# Scopolin

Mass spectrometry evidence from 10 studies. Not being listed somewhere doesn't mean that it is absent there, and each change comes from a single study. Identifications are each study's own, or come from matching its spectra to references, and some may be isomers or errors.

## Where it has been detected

• leaf (Nicotiana tabacum)	2 studies
• shoot apical meristem (Carica papaya)	1 study
• bud (Lycium barbarum)	1 study
• leaf (Nicotiana benthamiana)	1 study
• leaf (Nicotiana tabacum with Bacillus velezensis)	1 study
• root (Nicotiana tabacum)	1 study
• leaf (Solanum tuberosum)	1 study
• shoot (Solanum tuberosum)	1 study

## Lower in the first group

• roots of soil-grown Arabidopsis thaliana No-0 plants; cosy mutant vs wild type: 19x (n=8)